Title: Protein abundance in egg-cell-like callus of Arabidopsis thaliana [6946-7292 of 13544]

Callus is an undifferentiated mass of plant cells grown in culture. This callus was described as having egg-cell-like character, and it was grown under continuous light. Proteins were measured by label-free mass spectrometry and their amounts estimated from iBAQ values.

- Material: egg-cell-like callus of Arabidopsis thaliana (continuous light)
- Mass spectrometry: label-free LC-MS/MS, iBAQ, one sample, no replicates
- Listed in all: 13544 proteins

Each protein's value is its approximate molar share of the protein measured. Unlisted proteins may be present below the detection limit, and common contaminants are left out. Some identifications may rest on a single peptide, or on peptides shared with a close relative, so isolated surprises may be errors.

gene	accession	protein name	amount (ppm)
At5g56910	AT5G56910	Cystatin/monellin superfamily protein	7.1
AAE18	Q84P17	Probable acyl-activating enzyme 18, peroxisomal	7.1
VAMP724	O23429	Vesicle-associated membrane protein 724	7.1
PNC2	Q8VZS0	Peroxisomal adenine nucleotide carrier 2	7.1
ZIP4	O04089	Zinc transporter 4, chloroplastic	7.1
At5g12010	AT5G12010	AT5g12010/F14F18_180	7.1
At4g31240	Q8VZQ0	Probable nucleoredoxin 3	7.1
At4g15545	Q93W28	Uncharacterized protein At4g15545	7.1
At2g02730	AT2G02730	(thale cress) hypothetical protein	7.1
TAA1	Q9S7N2	L-tryptophan--pyruvate aminotransferase 1	7.1
At1g76250	AT1G76250	At1g76250	7.1
AT5G51260	AT5G51260		7.1
At5g12260	AT5G12260	Uncharacterized protein	7.1
MCD1	Q8GWA7	Protein MULTIPLE CHLOROPLAST DIVISION SITE 1	7.1
AT4G36980	AT4G36980		7.1
At5g61940	AT5G61940	Ubiquitin carboxyl-terminal hydrolase-related protein	7.1
ALA10	Q9LI83	Phospholipid-transporting ATPase 10	7.1
At1g04140	AT1G04140	Transducin family protein / WD-40 repeat family protein	7.1
SNL5	Q9XIE1	Paired amphipathic helix protein Sin3-like 5	7.1
SAP7	Q9SZ69	Zinc finger A20 and AN1 domain-containing stress-associated protein 7	7.1
At3g45620	AT3G45620	Transducin/WD40 repeat-like superfamily protein	7
ALKBH9B	Q9SL49	RNA demethylase ALKBH9B	7
DDA1	Q9FFS4	DET1- and DDB1-associated protein 1	7
AT5G50650	AT5G50650		7
At5g14720	AT5G14720	Uncharacterized protein At5g14720	7
TOPP9	Q9M9W3	Serine/threonine-protein phosphatase PP1 isozyme 9	7
RPI2	Q9ZU38	Probable ribose-5-phosphate isomerase 2	7
At3g17340	AT3G17340	ARM repeat superfamily protein	7
At4g32390	Q9SUV2	Probable sugar phosphate/phosphate translocator At4g32390	7
CIPK12	Q9SN43	CBL-interacting serine/threonine-protein kinase 12	7
BBX19	C0SVM5	B-box zinc finger protein 19	7
At5g18920	AT5G18920	CHCH domain-containing protein	7
At1g19450	Q93YP9	Sugar transporter ERD6-like 4	7
At3g12570	AT3G12570	AT3G12570 protein	7
PBL17	Q8H1E3	Probable serine/threonine-protein kinase PBL17	7
PUX3	Q9SUG6	Plant UBX domain-containing protein 3	7
MAG2	Q9STU3	RINT1-like protein MAG2	7
RH1	Q7FGZ2	DEAD-box ATP-dependent RNA helicase 1	7
RDR2	O82504	RNA-dependent RNA polymerase 2	7
CCMH	Q9XI46	Cytochrome c-type biogenesis CcmH-like mitochondrial protein	7
CDKB2-2	Q8LG64	Cyclin-dependent kinase B2-2	7
AAE17	F4KBF3	Probable acyl-activating enzyme 17, peroxisomal	7
At1g22030	AT1G22030	BPS1-like protein	6.9
At5g52970	Q9LVV5	Thylakoid lumenal 15.0 kDa protein 2, chloroplastic	6.9
At4g26480	Q0WLR1	KH domain-containing protein At4g26480	6.9
BSL3	Q9SHS7	Serine/threonine-protein phosphatase BSL3	6.9
S40-7	Q9LKA1	Protein S40-7	6.9
At2g15240	AT2G15240	At2g15240/F15A23.2	6.9
ASF1B	Q9LS09	Histone chaperone ASF1B	6.9
IRX10L	Q940Q8	Probable beta-1,4-xylosyltransferase IRX10L	6.9
PCAP2	Q9LU05	Plasma membrane-associated cation-binding protein 2	6.9
At3g60980	Q9LEX5	Pentatricopeptide repeat-containing protein At3g60980, mitochondrial	6.9
At3g17740	AT3G17740	At3g17740	6.9
DHFS	F4JYE9	Dihydrofolate synthetase	6.9
QKY	B8XCH5	Protein QUIRKY	6.9
ASK21	Q8LF97	SKP1-like protein 21	6.9
At3g10780	F4J4Y0	Transmembrane emp24 domain-containing protein p24delta6	6.9
EXPA20	Q9SZM1	Expansin-A20	6.9
At5g46560	AT5G46560	Man1-Src1p-carboxy-terminal domain protein	6.9
At3g59080	AT3G59080	Eukaryotic aspartyl protease family protein	6.9
At3g09470	Q94AA1	UNC93-like protein 3	6.9
CAR7	Q9SSL1	Protein C2-DOMAIN ABA-RELATED 7	6.9
At4g17790	AT4G17790	Uncharacterized protein At4g17790	6.9
At5g10070	AT5G10070	18S rRNA aminocarboxypropyltransferase	6.9
At4g33625	AT4G33625	At4g33625	6.9
MED14	Q9SR02	Mediator of RNA polymerase II transcription subunit 14	6.9
CPL3	Q8LL04	RNA polymerase II C-terminal domain phosphatase-like 3	6.9
PSRP5	Q9LER7	Large ribosomal subunit protein cL37	6.9
DSP1	Q9ZVN4	Inositol diphosphatase DSP1	6.9
MBP2C	Q9LEZ4	Protein MICROTUBULE BINDING PROTEIN 2C	6.8
ycf2-A	P56786	Protein Ycf2	6.8
HIPP33	F4JZL7	Heavy metal-associated isoprenylated plant protein 33	6.8
NRPD1	Q9LQ02	DNA-directed RNA polymerase IV subunit 1	6.8
RPL13AC	Q9SVR0	Large ribosomal subunit protein uL13x	6.8
PRORP2	Q680B9	Proteinaceous RNase P 2	6.8
FBP1	Q94BQ5	Folate-binding protein 1	6.8
At5g62950	AT5G62950	DNA-directed RNA polymerase III subunit RPC9	6.8
AGDP1	Q500V5	Protein AGENET DOMAIN (AGD)-CONTAINING P1	6.8
ARF8	Q9FGV1	Auxin response factor 8	6.8
CHR34	AT2G21450		6.8
ATG4A	Q8S929	Cysteine protease ATG4a	6.8
EML4	Q08A72	Protein EMSY-LIKE 4	6.8
At2g18050	AT2G18050	(thale cress) hypothetical protein	6.8
At2g44010	AT2G44010	(thale cress) hypothetical protein	6.8
At4g36080	AT4G36080	ATM-like protein	6.8
At3g01450	AT3G01450	ARM repeat superfamily protein	6.8
At4g36440	AT4G36440	G-protein coupled receptor	6.8
At4g27900	AT4G27900	CCT motif family protein	6.8
At1g36320	AT1G36320	Uncharacterized protein	6.8
At1g73930	AT1G73930	AT1G73930 protein	6.8
AT5G47860	AT5G47860		6.8
WIP2	Q9FH18	WPP domain-interacting protein 2	6.8
Z-ISO	Q9SAC0	15-cis-zeta-carotene isomerase, chloroplastic	6.8
TBL35	Q8RXQ1	Protein trichome birefringence-like 35	6.8
RPS19B	Q9LF30	Small ribosomal subunit protein eS19y	6.7
DOF4.1	Q9M161	Dof zinc finger protein DOF4.1	6.7
PGDH2	O04130	D-3-phosphoglycerate dehydrogenase 2, chloroplastic	6.7
ASK11	O49484	SKP1-like protein 11	6.7
PARP2	Q11207	Poly [ADP-ribose] polymerase 2	6.7
REV	Q9SE43	Homeobox-leucine zipper protein REVOLUTA	6.7
LAC3	Q56YT0	Laccase-3	6.7
XRCC4	Q682V0	DNA repair protein XRCC4	6.7
AT3G44850	AT3G44850		6.7
At3g07580	AT3G07580	Uncharacterized protein	6.7
ENODL11	O82227	Early nodulin-like protein 11	6.7
FKBP43	F4J9Q6	Peptidyl-prolyl cis-trans isomerase FKBP43	6.7
At5g63905	AT5G63905	At5g63905	6.7
PCMP-H28	A8MQA3	Pentatricopeptide repeat-containing protein At4g21065	6.7
HEMA1	P42804	Glutamyl-tRNA reductase 1, chloroplastic	6.7
TAF7	B9DG24	Transcription initiation factor TFIID subunit 7	6.7
At5g10810	Q96319	Enhancer of rudimentary homolog	6.7
CS26	O22682	S-sulfo-L-cysteine synthase (O-acetyl-L-serine-dependent), chloroplastic	6.7
PMR6	Q93Z04	Probable pectate lyase 13	6.7
At2g24990	AT2G24990	Serine/threonine-protein kinase RIO1	6.7
OPR2	Q8GYB8	12-oxophytodienoate reductase 2	6.7
At5g15880	AT5G15880	At5g15880	6.7
At1g33050	AT1G33050	Uncharacterized protein	6.7
CYP94D2	AT3G56630		6.7
At5g39110	Q9FID0	Germin-like protein subfamily 1 member 14	6.7
BHLH30	Q9S7Y1	Transcription factor bHLH30	6.7
At1g21670	AT1G21670	(thale cress) hypothetical protein	6.7
At2g23520	AT2G23520	Pyridoxal phosphate (PLP)-dependent transferases superfamily protein	6.7
At4g33480	AT4G33480	At4g33480	6.7
DTX21	Q8W488	Protein DETOXIFICATION 21	6.7
ENDO4	F4JJL0	Endonuclease 4	6.7
SNRNP35	Q8VY74	U11/U12 small nuclear ribonucleoprotein 35 kDa protein	6.7
RING1A	Q9FKW0	Putative E3 ubiquitin-protein ligase RING1a	6.7
At2g29900	Q9SIK7	Presenilin-like protein At2g29900	6.6
NRAMP3	Q9SNV9	Metal transporter Nramp3	6.6
CAO	O22265	Signal recognition particle 43 kDa protein, chloroplastic	6.6
CAF1-10	Q9LEU4	Probable CCR4-associated factor 1 homolog 10	6.6
At3g52240	AT3G52240	Transcriptional regulator ATRX	6.6
TRZ4	F4J1H7	tRNAse Z TRZ4, mitochondrial	6.6
At2g40230	AT2G40230	(thale cress) hypothetical protein	6.6
At4g10430	AT4G10430	TMPIT-like protein	6.6
At1g56290	AT1G56290	CwfJ-like family protein	6.6
At1g24350	AT1G24350	AT1G24350 protein	6.6
At5g18950	Q8GYM2	Pentatricopeptide repeat-containing protein At5g18950	6.6
At1g19430	Q9LN50	Probable methyltransferase PMT28	6.6
At4g37820	AT4G37820	Transmembrane protein	6.6
FOX5	Q9FZC8	Berberine bridge enzyme-like 7	6.6
BSK8	Q9FHD7	Serine/threonine-protein kinase BSK8	6.6
CKL3	Q93Z18	Casein kinase 1-like protein 3	6.6
At5g51880	AT5G51880	Fe2OG dioxygenase domain-containing protein	6.6
ISPE	O81014	4-diphosphocytidyl-2-C-methyl-D-erythritol kinase, chloroplastic	6.6
SYP21	Q39233	Syntaxin-21	6.6
At4g16695	AT4G16695	Transmembrane protein	6.6
TOL8	Q9C9Y1	TOM1-like protein 8	6.6
At3g12030	AT3G12030	Calcium load-activated calcium channel	6.6
WUS	Q9SB92	Protein WUSCHEL	6.6
At3g19810	Q9LT27	Large ribosomal RNA subunit accumulation protein YCED homolog 1, chloroplastic	6.6
HMA1	Q9M3H5	Probable cadmium/zinc-transporting ATPase HMA1, chloroplastic	6.6
CYP86B1	Q9FMY1	Cytochrome P450 86B1	6.6
At1g57770	AT1G57770	FAD/NAD(P)-binding oxidoreductase family protein	6.6
THA8L	Q9STF9	Protein THYLAKOID ASSEMBLY 8-like, chloroplastic	6.6
ADK	Q9ZUU1	Adenylate kinase 1, chloroplastic	6.6
At1g30590	AT1G30590	RNA polymerase I specific transcription initiation factor RRN3 protein	6.6
GGH3	Q9ZV85	Probable gamma-glutamyl hydrolase 3	6.6
GC2	B0F9L7	Golgin candidate 2	6.6
At2g35430	Q5PP65	Zinc finger CCCH domain-containing protein 28	6.6
SVR1	Q8L960	Putative ribosomal large subunit pseudouridine synthase SVR1, chloroplastic	6.6
PER63	Q9FL16	Peroxidase 63	6.6
LSH6	Q9LMK2	Protein LIGHT-DEPENDENT SHORT HYPOCOTYLS 6	6.6
PLDBETA1	P93733	Phospholipase D beta 1	6.6
MTERF4	Q9ZT96	Transcription termination factor MTERF4, chloroplastic	6.6
ABCG3	Q9ZUU9	ABC transporter G family member 3	6.6
MON1	Q9SKN1	Vacuolar fusion protein MON1 homolog	6.6
SEC23C	Q9SIJ7	Protein transport protein SEC23 C	6.6
At5g41940	AT5G41940	Rab-GAP TBC domain-containing protein	6.5
At4g30490	AT4G30490	AFG1-like ATPase family protein	6.5
CPK30	Q9SSF8	Calcium-dependent protein kinase 30	6.5
JMJ31	F4K2M8	Lysine-specific demethylase JMJ31	6.5
At3g15890	Q9LSC2	PTI1-like tyrosine-protein kinase At3g15890	6.5
At5g48800	Q9FKB6	BTB/POZ domain-containing protein At5g48800	6.5
At5g48330	AT5G48330	RCC1-like domain-containing protein	6.5
At5g16250	AT5G16250	Transmembrane protein	6.5
At3g62620	AT3G62620	At3g62620	6.5
NFYA3	Q93ZH2	Nuclear transcription factor Y subunit A-3	6.5
At5g25580	AT5G25580	Uncharacterized protein At5g25580	6.5
CML36	Q9SS31	Probable calcium-binding protein CML36	6.5
PER19	O22959	Peroxidase 19	6.5
At2g19790	O82201	AP-4 complex subunit sigma	6.5
At4g12770	Q0WQ57	Auxilin-related protein 2	6.5
AT3G48050	AT3G48050		6.5
BBX18	Q9SJU5	B-box zinc finger protein 18	6.5
CYP21-3	Q94A16	Peptidyl-prolyl cis-trans isomerase CYP21-3, mitochondrial	6.5
VCC	Q9ZV57	Protein VASCULATURE COMPLEXITY AND CONNECTIVITY	6.5
PBL35	Q9SRH7	Serine/threonine-protein kinase PBL35	6.5
At1g19530	AT1G19530	DNA polymerase epsilon catalytic subunit A	6.5
RH34	Q9C8J1	DEAD-box ATP-dependent RNA helicase 34	6.5
At2g42650	AT2G42650	Ribosomal protein L1p/L10e family	6.5
HSFA5	Q94BZ5	Heat stress transcription factor A-5	6.5
atpI	P56758	ATP synthase subunit a, chloroplastic	6.4
AUL1	Q9FWS1	Auxilin-like protein 1	6.4
At5g58510	AT5G58510	Rab3 GTPase-activating protein catalytic subunit	6.4
COX19-2	AT1G69750		6.4
At2g44830	AT2G44830	non-specific serine/threonine protein kinase	6.4
BTAF1	B5BT18	TATA-binding protein-associated factor BTAF1	6.4
XRN2	Q9FQ02	5'-3' exoribonuclease 2	6.4
PAE9	B9DFR3	Pectin acetylesterase 9	6.4
AT5G01430	AT5G01430		6.4
At2g15560	AT2G15560	At2g15560	6.4
ASR3	Q8VZ20	Trihelix transcription factor ASR3	6.4
SEC61G3	Q9SMP2	Protein transport protein Sec61 subunit gamma-3	6.4
INVB	Q9SW48	Probable alkaline/neutral invertase B	6.4
At5g02590	AT5G02590	Tetratricopeptide repeat (TPR)-like superfamily protein	6.4
PAT08	Q9SB58	Protein S-acyltransferase 8	6.4
At1g29300	AT1G29300	Uncharacterized protein At1g29300	6.4
AT5G44080	AT5G44080		6.4
At4g33300	Q9SZA7	Probable disease resistance protein At4g33300	6.4
At3g61100	AT3G61100	NYN domain-containing protein	6.4
At1g67150	AT1G67150	F5A8.6 protein	6.4
At5g06440	AT5G06440	AT5G06440 protein	6.4
PVA43	Q8LPQ7	Vesicle-associated protein 4-3	6.4
At1g23790	AT1G23790	Uncharacterized protein	6.4
At5g01950	AT5G01950	non-specific serine/threonine protein kinase	6.4
At3g15080	AT3G15080	RNA exonuclease 4	6.4
TK1A	Q9S750	Thymidine kinase a	6.4
At3g08020	AT3G08020	PHD finger family protein	6.4
At4g33360	AT4G33360	Uncharacterized protein At4g33360	6.4
NAC014	B5X570	NAC domain-containing protein 14	6.4
BZIP29	Q8H1F0	bZIP transcription factor 29	6.4
SCPL32	Q4PSY2	Serine carboxypeptidase-like 32	6.4
SYP41	O65359	Tlg2p-like protein a	6.4
At5g50740	AT5G50740	Uncharacterized protein At5g50740	6.4
At5g04060	Q9LZA4	Probable methyltransferase PMT7	6.4
At4g25330	AT4G25330	SAWADEE protein	6.4
At1g09794	AT1G09794	Cx9C motif-containing protein 4	6.4
NUDT6	Q9SJC4	Nudix hydrolase 6	6.4
CALS2	Q9SL03	Callose synthase 2	6.4
At2g20920	AT2G20920	(thale cress) hypothetical protein	6.4
At3g02510	AT3G02510	Regulator of chromosome condensation (RCC1) family protein	6.3
SKL1	Q9LW20	Probable inactive shikimate kinase like 1, chloroplastic	6.3
At5g12320	AT5G12320	(thale cress) hypothetical protein	6.3
At1g06730	AT1G06730	At1g06730/F4H5_22	6.3
PID	O64682	Protein kinase PINOID	6.3
GAD4	Q9ZPS3	Glutamate decarboxylase 4	6.3
At5g47540	Q9FGK3	Putative MO25-like protein At5g47540	6.3
At5g05365	AT5G05365	Heavy metal transport/detoxification superfamily protein	6.3
ABCB29	Q9LZB8	ABC transporter B family member 29, chloroplastic	6.3
CAP-D2	A0A1I9LM04	Condensin-1 complex subunit CAP-D2	6.3
At5g65490	Q9LSM5	Protein ecdysoneless homolog	6.3
SAG21	Q93WF6	Protein SENESCENCE-ASSOCIATED GENE 21, mitochondrial	6.3
HVA22K	Q6NLY8	HVA22-like protein k	6.3
SDP1	Q9LZA6	Triacylglycerol lipase SDP1	6.3
POLD4	AT1G09815		6.3
At4g36390	Q8H0V1	CDK5RAP1-like protein	6.3
At1g30660	F4I6E6	Primase homolog protein	6.3
At5g12850	Q9LXV4	Zinc finger CCCH domain-containing protein 56	6.3
PRD1	O23277	Protein PUTATIVE RECOMBINATION INITIATION DEFECT 1	6.3
DAR1	Q8W4F0	Protein DA1-related 1	6.3
At4g08240	AT4G08240	At4g08240	6.3
At2g39910	Q8GXP4	Uncharacterized protein At2g39910	6.3
At5g13340	AT5G13340	(thale cress) hypothetical protein	6.3
RPN5B	Q8VWK0	26S proteasome non-ATPase regulatory subunit 12 homolog B	6.3
ERF070	Q9C995	Ethylene-responsive transcription factor ERF070	6.3
MAIN	Q9LMT7	Protein MAINTENANCE OF MERISTEMS	6.2
AT1G78880	AT1G78880		6.2
At3g58760	AT3G58760	Integrin-linked protein kinase family	6.2
RBL2	Q9CAN1	RHOMBOID-like protein 2	6.2
At5g58480	Q9FGH4	Glucan endo-1,3-beta-glucosidase 9	6.2
At1g76440	AT1G76440	(thale cress) hypothetical protein	6.2
AT3G60310	AT3G60310		6.2
XTH18	Q9M0D2	Probable xyloglucan endotransglucosylase/hydrolase protein 18	6.2
At3g06220	Q1PES7	B3 domain-containing protein At3g06220	6.2
At5g18440	AT5G18440	Uncharacterized protein	6.2
WRKY4	Q9XI90	Probable WRKY transcription factor 4	6.2
MEE4	Q8RWA7	NADH dehydrogenase [ubiquinone] 1 alpha subcomplex subunit 13-A	6.2
At5g46580	Q9LS25	Pentatricopeptide repeat-containing protein At5g46580, chloroplastic	6.2
At4g13985	Q4PSI6	FBD-associated F-box protein At4g13985	6.2
RPS6	Q8VY91	Small ribosomal subunit protein bS6c	6.2
At1g64185	AT1G64185	(thale cress) hypothetical protein	6.2
RH48	Q9C8S9	Probable DEAD-box ATP-dependent RNA helicase 48	6.2
LSD1	P94077	Protein LSD1	6.2
SK2	Q8GY88	Shikimate kinase 2, chloroplastic	6.2
At5g12940	AT5G12940	Leucine-rich repeat-containing N-terminal plant-type domain-containing protein	6.2
MLO8	O22757	MLO-like protein 8	6.2
PAD4	Q9S745	Lipase-like PAD4	6.2
RPS4D	Q8VYK6	Small ribosomal subunit protein eS4x	6.2
At2g40770	AT2G40770	RING-finger, DEAD-like helicase, PHD and SNF2 domain-containing protein	6.2
At1g80700	AT1G80700	F23A5.5	6.2
CTR1	Q05609	Serine/threonine-protein kinase CTR1	6.2
MRG1	Q94C32	Protein MRG1	6.2
CRK38	Q9XEC8	Cysteine-rich receptor-like protein kinase 38	6.2
LECRK55	Q96285	L-type lectin-domain containing receptor kinase V.5	6.2
FAX6	Q9LJU6	Protein FATTY ACID EXPORT 6	6.2
ARO1	AT4G34940		6.2
ALB3L3	Q0WUC5	ALBINO3-like protein 3, mitochondrial	6.2
PPA1	Q93V56	Soluble inorganic pyrophosphatase 1	6.2
At3g25470	AT3G25470	RNA-binding S4 domain-containing protein	6.2
LECRK91	Q9LXA5	L-type lectin-domain containing receptor kinase IX.1	6.2
PP2C63	O81760	Probable protein phosphatase 2C 63	6.2
RNL	Q0WL81	tRNA ligase 1	6.2
At1g57540	AT1G57540	(thale cress) hypothetical protein	6.2
CSU2	F4HVZ5	Protein COP1 SUPPRESSOR 2	6.2
At1g06910	AT1G06910	TRFL7	6.1
rpl22	P56795	Large ribosomal subunit protein uL22c	6.1
TT9	Q8W4P9	Protein TRANSPARENT TESTA 9	6.1
PSA2	O64750	Protein PHOTOSYSTEM I ASSEMBLY 2, chloroplastic	6.1
At2g32020	AT2G32020	N-acetyltransferase domain-containing protein	6.1
CHMP1A	Q8LE58	ESCRT-related protein CHMP1A	6.1
WRKY20	Q93WV0	Probable WRKY transcription factor 20	6.1
MBD9	Q9SGH2	Methyl-CpG-binding domain-containing protein 9	6.1
VPS15	Q9M0E5	Serine/threonine-protein kinase VPS15	6.1
At5g45510	Q8VZC7	Probable disease resistance protein At5g45510	6.1
BSU1	Q9LR78	Serine/threonine-protein phosphatase BSU1	6.1
At3g57910	AT3G57910	G-patch domain-containing protein	6.1
CFIS1	Q94AF0	Pre-mRNA cleavage factor Im 25 kDa subunit 1	6.1
At1g67900	Q9C9V6	BTB/POZ domain-containing protein At1g67900	6.1
AT5G55900	AT5G55900		6.1
At4g12640	AT4G12640	Uncharacterized protein At4g12640	6.1
At1g34300	Q9XID3	G-type lectin S-receptor-like serine/threonine-protein kinase At1g34300	6.1
PEX19-2	Q94EI3	Peroxisome biogenesis protein 19-2	6.1
SMC2-2	Q9SN90	Structural maintenance of chromosomes protein 2-2	6.1
At5g35680	AT5G35680	Eukaryotic translation initiation factor 4C	6.1
TFB4	Q8LF41	General transcription and DNA repair factor IIH subunit TFB4	6.1
HPGT2	Q94A05	Hydroxyproline O-galactosyltransferase HPGT2	6.1
ORC2	Q38899	Origin of replication complex subunit 2	6.1
FBX14	Q8RWQ8	F-box protein FBX14	6.1
At2g24970	AT2G24970	Protein FAM33A	6.1
OTU3	Q8GYW0	OVARIAN TUMOR DOMAIN-containing deubiquitinating enzyme 3	6.1
UBC22	Q9FF66	Ubiquitin-conjugating enzyme E2 22	6.1
UBP23	Q9FPS4	Ubiquitin carboxyl-terminal hydrolase 23	6.1
THE1	Q9LK35	Receptor-like protein kinase THESEUS 1	6.1
TOP2	P30182	DNA topoisomerase 2	6.1
GSTU2	Q9ZW29	Glutathione S-transferase U2	6
At5g64380	AT5G64380	fructose-bisphosphatase	6
YDA	Q9CAD5	Mitogen-activated protein kinase kinase kinase YODA	6
At5g66180	AT5G66180	SAM-dependent MTase RsmB/NOP-type domain-containing protein	6
ISE2	B9DFG3	DExH-box ATP-dependent RNA helicase DExH15 chloroplastic	6
AT5G53440	AT5G53440		6
At5g08500	AT5G08500	Transmembrane CLPTM1 family protein	6
At5g18250	AT5G18250	Transmembrane protein	6
GPL3	Q9SJM4	GLABROUS1 enhancer-binding protein-like 3	6
At4g31570	AT4G31570	Nucleoporin	6
VPS20.1	Q8GXN6	Vacuolar protein sorting-associated protein 20 homolog 1	6
At3g23540	AT3G23540	Serine aminopeptidase S33 domain-containing protein	6
At4g30500	AT4G30500	Uncharacterized protein AT4g30500	6
At1g70620	AT1G70620	Cyclin-like protein	6
SPI	F4HZB2	Protein SPIRRIG	6
At3g09480	Q9SF55	Histone H2B.5	6
At2g37510	AT2G37510	RNA-binding (RRM/RBD/RNP motifs) family protein	6
SYP42	Q9SWH4	Syntaxin-42	6
At1g63610	AT1G63610	Uncharacterized protein	6
OPT4	Q9FME8	Oligopeptide transporter 4	6
At2g04410	AT2G04410	RPM1-interacting protein 4 (RIN4) family protein	6
SKIP30	Q9M1W7	F-box/kelch-repeat protein SKIP30	6